Methionine-cycle and related metabolites in Thalassiosira pseudonana across cobalamin supply and light level

Thalassiosira pseudonana, a centric marine diatom, cannot make cobalamin (vitamin B12) and relies on a B12-dependent methionine synthase to regenerate methionine from homocysteine. Cultures were grown under limiting or replete cobalamin at either low or saturating light, and exponential-phase cells were extracted. The polar extract was analysed by reverse-phase LC-MS in positive ion mode for a targeted set of compounds.

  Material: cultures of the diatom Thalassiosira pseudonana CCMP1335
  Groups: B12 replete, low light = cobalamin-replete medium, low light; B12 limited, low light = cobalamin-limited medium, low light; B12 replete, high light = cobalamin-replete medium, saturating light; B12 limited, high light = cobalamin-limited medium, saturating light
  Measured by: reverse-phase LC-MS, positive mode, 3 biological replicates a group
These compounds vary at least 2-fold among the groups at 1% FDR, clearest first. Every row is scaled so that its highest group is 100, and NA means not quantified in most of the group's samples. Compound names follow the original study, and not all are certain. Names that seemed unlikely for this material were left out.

| Metabolite | B12 replete, low light | B12 limited, low light | B12 replete, high light | B12 limited, high light |
| --- | --- | --- | --- | --- |
| S-Adenosylhomocysteine | 9 | 100 | 7 | 96 |
| Tyrosine | 36 | 85 | 54 | 100 |
| Tryptophan | 38 | 97 | 44 | 100 |
| 5'-Methylthioadenosine | 63 | 40 | 100 | 24 |
| Glutathione disulfide | 78 | 26 | 100 | 51 |
| FMN | 46 | 28 | 100 | 48 |
| Choline | 34 | 39 | 100 | 54 |

S-adenosylhomocysteine, the by-product of SAM-dependent methylation that is recycled through homocysteine, was far higher in both cobalamin-limited groups at either light level, and tyrosine and tryptophan followed the same split. 5'-methylthioadenosine, a by-product of polyamine synthesis, was lower under cobalamin limitation at both light levels. Several compounds, including choline and FMN, peaked in the replete, saturating-light cultures.